## PI 36:4

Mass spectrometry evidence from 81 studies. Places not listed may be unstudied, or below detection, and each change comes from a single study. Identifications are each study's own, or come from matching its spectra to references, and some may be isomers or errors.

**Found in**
  blood plasma (Homo sapiens) | 10 studies
  liver (Mus musculus) | 6 studies
  blood serum (Mus musculus) | 5 studies
  blood serum (Homo sapiens) | 3 studies
  heart (Mus musculus) | 3 studies
  intestinal contents (Larimichthys crocea) | 2 studies
  colon contents (Mus musculus) | 2 studies
  longissimus dorsi muscle (Ovis aries) | 2 studies
  blood serum (Rattus norvegicus) | 2 studies
  skin (Anas platyrhynchos) | 1 study
  whole body (Anopheles coluzzii with Plasmodium falciparum) | 1 study
  wing (Bombyx mori) | 1 study
  blood serum (Bos taurus) | 1 study
  cultured cells (Candida albicans) | 1 study
  blood serum (Canis lupus familiaris) | 1 study
  semen (Capra hircus) | 1 study
  foreskin fibroblasts (Homo sapiens) | 1 study
  HL-60 cells (Homo sapiens) | 1 study
  MDA-MB-468 cells (Homo sapiens) | 1 study
  Huh7 cells (Homo sapiens) | 1 study
  skeletal muscle (Homo sapiens) | 1 study
  iPSC-derived brain organoids (Homo sapiens) | 1 study
  heart left ventricle (Homo sapiens) | 1 study
  blood (Homo sapiens) | 1 study
  neuroblastoma PDX-derived organoid cells (Homo sapiens) | 1 study
  A549 cells (Homo sapiens) | 1 study
  seminal plasma (Homo sapiens) | 1 study
  kidney (Homo sapiens) | 1 study
  meningioma (Homo sapiens) | 1 study
  semen (Homo sapiens) | 1 study
  brain organoids (Homo sapiens) | 1 study
  regulatory T cells (Homo sapiens) | 1 study
  OVCAR-8 cells (Homo sapiens) | 1 study
  root (Medicago sativa) | 1 study
  sperm (Mus musculus) | 1 study
  gastrocnemius muscle (Mus musculus) | 1 study
  feces (Mus musculus) | 1 study
  4T1 tumor (Mus musculus) | 1 study
  blood plasma (Mus musculus) | 1 study
  C2C12 cells (Mus musculus) | 1 study
  hepatocytes (Mus musculus) | 1 study
  intestinal contents (Mus musculus) | 1 study
  intestinal contents (Mus musculus with Escherichia coli) | 1 study
  inner ear (Mus musculus) | 1 study
  brown adipose tissue (Mus musculus) | 1 study
  cerebral cortex (Mus musculus) | 1 study
  colon contents (Mus musculus with Trichinella spiralis) | 1 study
  alveolar macrophages (Mus musculus) | 1 study
  ovary (Mytilus edulis) | 1 study
  testis (Mytilus edulis) | 1 study
  blood plasma (Rattus norvegicus) | 1 study
  INS-1 cells (Rattus norvegicus) | 1 study
  intestine (Seriola dumerili) | 1 study
  fruit pericarp (Solanum lycopersicum) | 1 study
  blood serum (Sus scrofa) | 1 study
  oocytes (Sus scrofa) | 1 study

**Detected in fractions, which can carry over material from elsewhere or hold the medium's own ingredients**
  liver, microsomes (Gadus morhua) | 1 study
  glioblastoma stem cells, culture medium (Homo sapiens) | 1 study
  glioblastoma stem cells, culture medium (Homo sapiens with Rattus norvegicus) | 1 study
  hepatocytes, lipid droplets (Mus musculus) | 1 study
  brain organoids, culture medium (Rattus norvegicus) | 1 study

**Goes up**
  hepatocyte PGC-1α4 overexpression vs Alb-Cre control, females on MASLD diet [liver of female mice fed a high-fat, high-fructose, cholesterol-rich diet]: 1.8-fold (n=10)
  hepatocyte PGC-1α4 overexpression vs Alb-Cre control, males on MASLD diet [liver of male mice fed a high-fat, high-fructose, cholesterol-rich diet]: 1.5-fold (n=11)
  MBOAT7 sgRNA vs non-targeting sgRNA, both in non-targeting control background [human OVCAR-8 ovarian carcinoma cells]: 1.6-fold (n=3)
  ApoD2 knockout vs wild type [wings of Bombyx mori pupae at stage P3]: 1.5-fold (n=4)

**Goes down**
  doxorubicin (5 mg/kg weekly, 5 weeks) vs saline [feces of male C57BL/6 mice]: 1.7-fold (n=8)
  embryonic day 21 vs embryonic day 15 [skin of female Yulin black duck embryos]: 2.3-fold (n=6)